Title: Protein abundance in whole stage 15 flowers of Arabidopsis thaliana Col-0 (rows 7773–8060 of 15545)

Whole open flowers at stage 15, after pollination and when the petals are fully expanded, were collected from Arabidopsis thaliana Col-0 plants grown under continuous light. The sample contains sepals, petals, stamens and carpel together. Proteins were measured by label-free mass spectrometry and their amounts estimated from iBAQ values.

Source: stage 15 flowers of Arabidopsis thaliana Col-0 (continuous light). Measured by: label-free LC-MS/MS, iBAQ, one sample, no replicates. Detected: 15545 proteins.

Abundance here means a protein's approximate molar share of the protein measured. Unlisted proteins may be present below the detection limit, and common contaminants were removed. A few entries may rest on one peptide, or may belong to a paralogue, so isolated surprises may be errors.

Uncharacterized protein (At3g45630) [6.9 ppm]
ABC transporter G family member 34 (ABCG34) [6.9 ppm]
Protein SPIRAL1-like 5 (SP1L5) [6.9 ppm]
Dormancy-associated protein homolog 3 (At1g56220) [6.9 ppm]
Protein STRICTOSIDINE SYNTHASE-LIKE 6 (SSL6) [6.9 ppm]
Early nodulin-like protein 21 (ENODL21) [6.9 ppm]
GTP-binding protein OBGC, chloroplastic (OBGL) [6.9 ppm]
Vacuolar-sorting receptor 6 (VSR6) [6.9 ppm]
HVA22-like protein a (HVA22A) [6.9 ppm]
Probable RNA methyltransferase At5g51130 (At5g51130) [6.9 ppm]
Ribonuclease III domain-containing protein RNC1, chloroplastic (RNC1) [6.9 ppm]
Putative metallophosphoesterase At3g03305 (At3g03305) [6.9 ppm]
Coatomer subunit zeta-2 (At3g09800) [6.9 ppm]
Uncharacterized protein (At4g17540) [6.9 ppm]
Translocon-associated protein subunit alpha (At2g16595) [6.9 ppm]
Putative glycerol-3-phosphate transporter 5 (At2g13100) [6.9 ppm]
Peptidyl-tRNA hydrolase, chloroplastic (At1g18440) [6.9 ppm]
Probable trehalose-phosphate phosphatase J (TPPJ) [6.9 ppm]
3-ketoacyl-CoA synthase 9 (KCS9) [6.9 ppm]
Protein FAR1-RELATED SEQUENCE 8 (FRS8) [6.9 ppm]
Disease resistance protein-like (At5g41750) [6.9 ppm]
Leucine-rich repeat receptor-like tyrosine-protein kinase PXC3 (PXC3) [6.9 ppm]
rRNA methyltransferase 1, mitochondrial (At2g19870) [6.9 ppm]
Shaggy-related protein kinase kappa (ASK10) [6.9 ppm]
DEAD-box ATP-dependent RNA helicase 16 (RH16) [6.9 ppm]
Probable transcriptional regulator SLK1 (SLK1) [6.9 ppm]
E3 ubiquitin-protein ligase PRT1 (PRT1) [6.9 ppm]
O-fucosyltransferase 16 (OFUT16) [6.9 ppm]
(thale cress) hypothetical protein (At5g39800) [6.9 ppm]
Lysine-specific demethylase ELF6 (ELF6) [6.9 ppm]
AT3G54200 [6.9 ppm]
Uncharacterized protein (At1g70650) [6.9 ppm]
Sec-independent protein translocase protein TATC, chloroplastic (TATC) [6.9 ppm]
Bifunctional fucokinase/GDP-fucose pyrophosphorylase (FKGP) [6.9 ppm]
Polyadenylate-binding protein-interacting protein 10 (CID10) [6.9 ppm]
(thale cress) hypothetical protein (At1g22850) [6.9 ppm]
DNA gyrase subunit B, chloroplastic (GYRBC) [6.9 ppm]
Probable protein kinase At2g41970 (At2g41970) [6.9 ppm]
Zinc finger CCCH domain-containing protein 46 (At3g51950) [6.9 ppm]
Probable pectinesterase 8 (PME8) [6.8 ppm]
Protein NUCLEOLAR COMPLEX ASSOCIATED 4 (NOC4) [6.8 ppm]
WD40/YVTN repeat and Bromo-WDR9-I-like domain-containing protein (At5g49430) [6.8 ppm]
Uncharacterized protein At4g28025 (At4g28025) [6.8 ppm]
F5D14.24 protein (At1g32460) [6.8 ppm]
Uncharacterized protein At1g27385 (At1g27385) [6.8 ppm]
AtbZIP52 [6.8 ppm]
Protein root UVB sensitive 2, chloroplastic (RUS2) [6.8 ppm]
Syntaxin-21 (SYP21) [6.8 ppm]
Sister chromatid cohesion protein PDS5 homolog D (PDS5D) [6.8 ppm]
Chaperone protein dnaJ 16 (ATJ16) [6.8 ppm]
AT4G30090 [6.8 ppm]
(thale cress) hypothetical protein (At3g12210) [6.8 ppm]
Probable sodium/metabolite cotransporter BASS4, chloroplastic (BASS4) [6.8 ppm]
Thioredoxin Y1, chloroplastic (At1g76760) [6.8 ppm]
Protein IQ-DOMAIN 1 (IQD1) [6.8 ppm]
Pumilio homolog 4 (APUM4) [6.8 ppm]
Polyadenylate-binding protein 1-B-binding protein (At1g31130) [6.8 ppm]
Protein NETWORKED 1C (NET1C) [6.8 ppm]
Carboxylesterase 20 (CXE20) [6.8 ppm]
Calcium-dependent protein kinase 7 (CPK7) [6.8 ppm]
Probable galactinol--sucrose galactosyltransferase 5 (RFS5) [6.8 ppm]
Small ribosomal subunit protein bTHXm (At2g21290) [6.8 ppm]
Abscisic acid receptor PYL2 (PYL2) [6.8 ppm]
Vesicle-associated protein 4-3 (PVA43) [6.8 ppm]
Heat stress transcription factor A-1d (HSFA1D) [6.8 ppm]
DExH-box ATP-dependent RNA helicase DExH15 chloroplastic (ISE2) [6.8 ppm]
GCN5-related N-acetyltransferase 7, chloroplastic (GNAT7) [6.8 ppm]
Multiple organellar RNA editing factor 6, mitochondrial (MORF6) [6.8 ppm]
Putative chloride channel-like protein CLC-g (CLC-G) [6.8 ppm]
Hydrolase (At3g54240) [6.8 ppm]
Serine/threonine-protein kinase AGC1-5 (AGC1-5) [6.8 ppm]
Homocysteine S-methyltransferase 3 (HMT3) [6.8 ppm]
Malate dehydrogenase 3, cytoplasmic (MDH3) [6.8 ppm]
CDPK-related kinase 4 (CRK4) [6.7 ppm]
Endoplasmic reticulum transmembrane protein (At5g48660) [6.7 ppm]
AT5G62080 [6.7 ppm]
Uncharacterized protein (At5g65650) [6.7 ppm]
Protein NETWORKED 2A (NET2A) [6.7 ppm]
Serine/threonine-protein kinase Nek7 (NEK7) [6.7 ppm]
Ataxin-3 homolog (At3g54130) [6.7 ppm]
Major facilitator superfamily protein (At4g19450) [6.7 ppm]
Transcription factor GTE1 (GTE1) [6.7 ppm]
Bifunctional dethiobiotin synthetase/7,8-diamino-pelargonic acid aminotransferase, mitochondrial (BIO3-BIO1) [6.7 ppm]
Diphthamide biosynthesis protein 3 (At2g15910) [6.7 ppm]
(thale cress) hypothetical protein (At2g16660) [6.7 ppm]
Probable receptor-like protein kinase At5g24010 (At5g24010) [6.7 ppm]
Putative RNA polymerase II subunit B1 CTD phosphatase RPAP2 homolog (At5g26760) [6.7 ppm]
Abscisic-aldehyde oxidase (AAO3) [6.7 ppm]
UDP-glycosyltransferase 84A2 (UGT84A2) [6.7 ppm]
Exocyst subunit Exo70 family protein (At3g14090) [6.7 ppm]
Uncharacterized protein At4g02860 (At4g02860) [6.7 ppm]
Probable plastid-lipid-associated protein 11, chloroplastic (PAP11) [6.7 ppm]
Glutathione S-transferase F7 (GSTF7) [6.7 ppm]
ELMO/CED-12 family protein (At2g44770) [6.7 ppm]
emb1379 [6.7 ppm]
Uncharacterized protein At2g23890 (At2g23890) [6.7 ppm]
Pyruvate, phosphate dikinase regulatory protein 2 (RP2) [6.7 ppm]
Protein IQ-DOMAIN 30 (IQD30) [6.7 ppm]
Probable 2-oxoglutarate-dependent dioxygenase AOP1 (AOP1) [6.7 ppm]
Dual specificity protein kinase YAK1 homolog (YAK1) [6.7 ppm]
AT5G37530 [6.7 ppm]
TOM1-like protein 4 (TOL4) [6.7 ppm]
At5g08200 (At5g08200) [6.7 ppm]
Heptahelical transmembrane protein 3 (HHP3) [6.7 ppm]
Probable inactive purple acid phosphatase 27 (PAP27) [6.7 ppm]
Arabinosyltransferase RRA2 (RRA2) [6.7 ppm]
Ribonuclease H2 subunit B (At4g20325) [6.7 ppm]
Serine/arginine-rich splicing factor (At3g48120) [6.7 ppm]
(thale cress) hypothetical protein (At5g30490) [6.7 ppm]
Uncharacterized protein AT4g13400 (At4g13400) [6.7 ppm]
Pentatricopeptide repeat-containing protein At3g61520, mitochondrial (At3g61520) [6.7 ppm]
Protein BASIC PENTACYSTEINE6 (BPC6) [6.7 ppm]
Guanine nucleotide-binding protein subunit gamma 1 (GG1) [6.7 ppm]
ATG8-interacting protein 1 (ATI1) [6.7 ppm]
Thiohydroximate-O-sulfate sulfur/sulfate-lyase (nitrile-forming) NSP3 (NSP3) [6.7 ppm]
Alpha-1,6-mannosyl-glycoprotein 2-beta-N-acetylglucosaminyltransferase (GNT2) [6.7 ppm]
Probable pectinesterase/pectinesterase inhibitor 16 (PME16) [6.7 ppm]
AT1G73930 protein (At1g73930) [6.7 ppm]
Exocyst complex component EXO70B1 (EXO70B1) [6.7 ppm]
Non-specific phospholipase C3 (NPC3) [6.7 ppm]
DExH-box ATP-dependent RNA helicase DExH2 (NIH) [6.7 ppm]
Probable inositol transporter 2 (INT2) [6.7 ppm]
Alcohol dehydrogenase-like protein (At3g26760) [6.6 ppm]
LysM domain receptor-like kinase 3 (LYK3) [6.6 ppm]
AT1G75640 [6.6 ppm]
MLO-like protein 8 (MLO8) [6.6 ppm]
Transmembrane protein (At5g16250) [6.6 ppm]
MsrB domain-containing protein (At2g17705) [6.6 ppm]
F-box protein At4g02760 (At4g02760) [6.6 ppm]
Programmed cell death protein 2 C-terminal domain-containing protein (At5g64830) [6.6 ppm]
ABC transporter G family member 8 (ABCG8) [6.6 ppm]
Ribonuclease H2 subunit C-like protein (At2g39440) [6.6 ppm]
Protein ABSCISIC ACID-INSENSITIVE 5 (ABI5) [6.6 ppm]
Uncharacterized protein (At1g24160) [6.6 ppm]
External alternative NAD(P)H-ubiquinone oxidoreductase B3, mitochondrial (NDB3) [6.6 ppm]
CAAX amino terminal protease family protein (At3g26085) [6.6 ppm]
GCN5-related N-acetyltransferase 9 (GNAT9) [6.6 ppm]
Adenylate kinase 1, chloroplastic (ADK) [6.6 ppm]
Floral homeotic protein APETALA 3 (AP3) [6.6 ppm]
Non-lysosomal glucosylceramidase (At3g24180) [6.6 ppm]
Cytosolic sulfotransferase 12 (SOT12) [6.6 ppm]
Alpha/beta-Hydrolases superfamily protein (At5g37710) [6.6 ppm]
bZIP transcription factor 16 (BZIP16) [6.6 ppm]
Delta-9 desaturase-like 4 protein (At1g06350) [6.6 ppm]
Alpha/beta-Hydrolases superfamily protein (At2g18245) [6.6 ppm]
PRA1 family protein D (PRA1D) [6.6 ppm]
F-box/LRR-repeat protein At4g14096 (At4g14096) [6.6 ppm]
Sucrose synthase 3 (SUS3) [6.6 ppm]
E3 ubiquitin-protein ligase RMA (At3g58030) [6.6 ppm]
Protein ENHANCED PSEUDOMONAS SUSCEPTIBILITY 1 (EPS1) [6.6 ppm]
Putative cadmium/zinc-transporting ATPase HMA4 (HMA4) [6.6 ppm]
Berberine bridge enzyme-like 11 (At1g30730) [6.6 ppm]
Endonuclease/exonuclease/phosphatase family protein (At1g31530) [6.6 ppm]
Protein REDUCED CHLOROPLAST COVERAGE 3 (REC3) [6.6 ppm]
Protein ABIL1 (ABIL1) [6.6 ppm]
3-ketoacyl-CoA synthase 3 (KCS3) [6.6 ppm]
Ribosomal RNA small subunit methyltransferase (DIM1A) [6.5 ppm]
B3 domain-containing transcription factor NGA1 (NGA1) [6.5 ppm]
Adenylyl-sulfate kinase 2, chloroplastic (APK2) [6.5 ppm]
Phytochrome C (PHYC) [6.5 ppm]
ABC transporter I family member 11, chloroplastic (ABCI11) [6.5 ppm]
AAA-ATPase At5g17760 (At5g17760) [6.5 ppm]
Ubiquitin carboxyl-terminal hydrolase 9 (UBP9) [6.5 ppm]
NifU-like protein 3, chloroplastic (NIFU3) [6.5 ppm]
Cysteine protease ATG4b (ATG4B) [6.5 ppm]
Probable protein S-acyltransferase 7 (PAT07) [6.5 ppm]
Probable receptor-like protein kinase At2g21480 (At2g21480) [6.5 ppm]
Transcription initiation factor TFIID subunit 7 (TAF7) [6.5 ppm]
F-box protein PP2-B11 (PP2B11) [6.5 ppm]
Thioredoxin-like protein CITRX, chloroplastic (CITRX) [6.5 ppm]
Glycolate oxidase 3 (GLO5) [6.5 ppm]
Protein kinase domain-containing protein (At5g57610) [6.5 ppm]
At1g44770 (At1g44770) [6.5 ppm]
Transcription factor VOZ2 (VOZ2) [6.5 ppm]
RING/FYVE/PHD-type zinc finger family protein (At3g52100) [6.5 ppm]
(thale cress) hypothetical protein (At5g57410) [6.5 ppm]
TMPIT-like protein (At1g33230) [6.5 ppm]
At3g14910 (At3g14910) [6.5 ppm]
Ras-related protein RABE1e (RABE1E) [6.5 ppm]
Probable nucleoside diphosphate kinase 5 (At1g17410) [6.5 ppm]
DUF7903 domain-containing protein (At2g38430) [6.5 ppm]
Filament-like plant protein 6 (FPP6) [6.5 ppm]
HVA22-like protein k (HVA22K) [6.5 ppm]
(thale cress) hypothetical protein (At3g10760) [6.5 ppm]
AT3g15350/K7L4_15 (At3g15350) [6.5 ppm]
Uncharacterized protein At4g06744 (At4g06744) [6.5 ppm]
Myosin heavy chain-like protein (At5g59210) [6.5 ppm]
Exostosin family protein (At1g67410) [6.5 ppm]
Protein OBERON 2 (OBE2) [6.5 ppm]
Large ribosomal subunit protein uL22c (At1g52370) [6.5 ppm]
Microtubule-associated protein RP/EB family member 1A (EB1A) [6.5 ppm]
Uncharacterized protein At4g35560 (At4g35560) [6.5 ppm]
PRA1 family protein F2 (PRA1F2) [6.5 ppm]
E3 ubiquitin-protein ligase AIP2 (AIP2) [6.4 ppm]
Cytochrome P450 71B20 (CYP71B20) [6.4 ppm]
Elongin-C (At5g59140) [6.4 ppm]
AT5G43460 [6.4 ppm]
Serine/threonine-protein kinase-like protein CCR2 (CCR2) [6.4 ppm]
rRNA (cytosine-C(5))-methyltransferase NOP2C (NOP2C) [6.4 ppm]
Protein PHR1-LIKE 3 (PHL3) [6.4 ppm]
V-type proton ATPase subunit B3 (VHA-B3) [6.4 ppm]
Uncharacterized protein At4g37440 (At4g37440) [6.4 ppm]
Uncharacterized protein At2g03810 (At2g03810) [6.4 ppm]
Metal-nicotianamine transporter YSL2 (YSL2) [6.4 ppm]
High mobility group B protein 6 (HMGB6) [6.4 ppm]
Putative pectate lyase 21 (At5g55720) [6.4 ppm]
AT4G14840 [6.4 ppm]
BZIP transcription factor, putative (DUF1664) (At1g24267) [6.4 ppm]
Agamous-like MADS-box protein AGL5 (AGL5) [6.4 ppm]
Serine/threonine protein phosphatase 2A 57 kDa regulatory subunit B' beta isoform (B'BETA) [6.4 ppm]
Probable alpha,alpha-trehalose-phosphate synthase [UDP-forming] 10 (TPS10) [6.4 ppm]
Kinetochore protein (At1g02960) [6.4 ppm]
Two-component response regulator ARR1 (ARR1) [6.4 ppm]
Protein PAT1 homolog 1 (PAT1H1) [6.4 ppm]
At2g42930 (At2g42930) [6.4 ppm]
Protein kinase domain-containing protein (At4g24100) [6.4 ppm]
AT1G24560 [6.4 ppm]
Phytoene synthase 1, chloroplastic (PSY1) [6.4 ppm]
AT5G43020 [6.4 ppm]
GDT1-like protein 4 (At1g25520) [6.4 ppm]
General transcription factor IIH subunit 2 (GTF2H2) [6.4 ppm]
Uncharacterized protein (At4g37020) [6.4 ppm]
Kinesin-like protein KIN-4A (KIN4A) [6.4 ppm]
Uncharacterized protein At5g11600 (At5g11600) [6.4 ppm]
Phospholipid-transporting ATPase 2 (ALA2) [6.4 ppm]
Probable sugar phosphate/phosphate translocator At1g06470 (At1g06470) [6.4 ppm]
AT1G30050 [6.4 ppm]
Inorganic pyrophosphatase TTM2 (TTM2) [6.4 ppm]
Serine carboxypeptidase-like 10 (SCPL10) [6.4 ppm]
At2g21655 (At2g21655) [6.4 ppm]
Protein EXORDIUM-like 5 (EXL5) [6.4 ppm]
Uncharacterized protein (At1g03210) [6.4 ppm]
WAT1-related protein At4g19185 (At4g19185) [6.4 ppm]
Fucosyltransferase 3 (FUT3) [6.4 ppm]
Histidine-containing phosphotransfer protein 5 (AHP5) [6.4 ppm]
LYR motif-containing protein 2 (At1g76065) [6.4 ppm]
Protein indeterminate-domain 4, chloroplastic (IDD4) [6.4 ppm]
Lipoyl synthase, chloroplastic (LIP1P) [6.4 ppm]
Protein ALTERED XYLOGLUCAN 9 (AXY9) [6.3 ppm]
EF-hand domain-containing protein (At2g35800) [6.3 ppm]
F1N19.7 (At1g64500) [6.3 ppm]
GTP-binding protein At2g22870 (EMB2001) [6.3 ppm]
E3 ubiquitin-protein ligase UPL6 (UPL6) [6.3 ppm]
AT5G37480 [6.3 ppm]
AT-hook motif nuclear-localized protein 2 (AHL2) [6.3 ppm]
AT2G17240 [6.3 ppm]
Transcription elongation factor 1 homolog (At5g46030) [6.3 ppm]
tRNA (Ile)-lysidine synthase (At3g47850) [6.3 ppm]
MEE50 (At4g00231) [6.3 ppm]
Proline-rich receptor-like protein kinase PERK14 (PERK14) [6.3 ppm]
AT5G26850 protein (At5g26850) [6.3 ppm]
GDSL esterase/lipase At1g28570 (At1g28570) [6.3 ppm]
Uncharacterized protein (At1g48460) [6.3 ppm]
Probable sugar phosphate/phosphate translocator At2g25520 (At2g25520) [6.3 ppm]
Arogenate dehydrogenase 1, chloroplastic (TYRAAT1) [6.3 ppm]
Magnesium transporter MRS2-3 (MRS2-3) [6.3 ppm]
BES1/BZR1 homolog protein 4 (BEH4) [6.3 ppm]
Probable U3 small nucleolar RNA-associated protein 11 (At3g60360) [6.3 ppm]
Protein RALF-like 26 (RALFL26) [6.3 ppm]
PRA1 family protein E (PRA1E) [6.3 ppm]
DUF946 family protein (DUF946) (At2g44260) [6.3 ppm]
Uncharacterized protein At3g21300 (At3g21300) [6.3 ppm]
Probable pectate lyase 10 (At3g24670) [6.3 ppm]
LPXC5 [6.3 ppm]
At4g28820 (At4g28820) [6.3 ppm]
Casein kinase 1-like protein 7 (CKL7) [6.3 ppm]
tRNA dimethylallyltransferase 9 (IPT9) [6.3 ppm]
Zinc transporter 4, chloroplastic (ZIP4) [6.3 ppm]
Serine/threonine-protein kinase EDR1 (EDR1) [6.3 ppm]
Probable F-box protein At5g39490 (At5g39490) [6.3 ppm]
Glycerol-3-phosphate acyltransferase 5 (GPAT5) [6.3 ppm]
Signal peptide peptidase-like 2 (SPPL2) [6.3 ppm]
Protein SPIRAL1-like 4 (SP1L4) [6.3 ppm]
SUN domain-containing protein 3 (SUN3) [6.3 ppm]
Probable aminotransferase ACS10 (ACS10) [6.3 ppm]
Organic solute transporter ostalpha protein (DUF300) (At5g26740) [6.3 ppm]
Protein kinase superfamily protein (At1g11390) [6.3 ppm]
Ran BP2/NZF zinc finger-like superfamily protein (At5g25490) [6.2 ppm]
Eukaryotic translation initiation factor 6-1 (EIF6-1) [6.2 ppm]
Vacuolar protein sorting-associated protein 60.1 (VPS60-1) [6.2 ppm]
ARM repeat superfamily protein (At3g08960) [6.2 ppm]
Glycine-rich protein 3 short isoform (GRP3S) [6.2 ppm]
(thale cress) hypothetical protein (At1g56420) [6.2 ppm]
Protein EMSY-LIKE 2 (EML2) [6.2 ppm]
Protein STRUBBELIG (SUB) [6.2 ppm]
Protein PAT1 homolog 2 (PAT1H2) [6.2 ppm]
GPI inositol-deacylase (At3g27325) [6.2 ppm]
Uncharacterized protein At2g34570 (At2g34570) [6.2 ppm]